## PI 16:1_18:0

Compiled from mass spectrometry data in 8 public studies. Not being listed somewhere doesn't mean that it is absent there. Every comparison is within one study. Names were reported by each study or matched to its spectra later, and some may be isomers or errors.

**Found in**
blood (Homo sapiens); 1 study
blood plasma (Homo sapiens); 1 study
HEK293T cells (Homo sapiens); 1 study
N/TERT-1 cells (Homo sapiens); 1 study
breast cancer cell lines (Homo sapiens); 1 study
milk (Mus musculus); 1 study
alveolar macrophages (Mus musculus); 1 study
skeletal muscle satellite cells (Ovis aries); 1 study
blubber (Tursiops truncatus); 1 study